## Serum metabolite changes in female mice fed 150 g/kg wheat germ extract (negative-mode LC-MS)

Adult female C57BL/6 mice received a diet with 150 g/kg spermidine-rich wheat germ extract or a control diet for 12 weeks. Serum was then analysed by untargeted reverse-phase LC-MS in negative ion mode. The extract supplies the polyamine spermidine along with the lipids and other components of wheat germ.

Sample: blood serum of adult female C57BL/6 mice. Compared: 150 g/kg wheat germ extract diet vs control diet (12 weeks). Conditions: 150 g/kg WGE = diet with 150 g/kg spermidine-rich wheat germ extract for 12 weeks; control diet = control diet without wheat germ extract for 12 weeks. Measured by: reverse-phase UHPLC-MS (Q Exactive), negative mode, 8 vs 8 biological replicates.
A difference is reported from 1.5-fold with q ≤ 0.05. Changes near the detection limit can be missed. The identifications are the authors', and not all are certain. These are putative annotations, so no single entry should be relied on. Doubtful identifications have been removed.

Of 88 compounds compared, 1 was higher and 2 lower in “150 g/kg WGE” than in “control diet”.

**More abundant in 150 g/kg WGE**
PI 18:0_18:2: 1.8×, q=0.01.

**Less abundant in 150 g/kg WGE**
EPA: 1.6×, q=0.04; Docosahexaenoic acid: 1.6×, q=0.007.

The omega-3 fatty acids EPA and docosahexaenoic acid are both lower, and a linoleate-containing phosphatidylinositol is higher. This is consistent with the diet's altered lipid composition, since wheat germ is rich in linoleic acid. The shift varies noticeably between animals.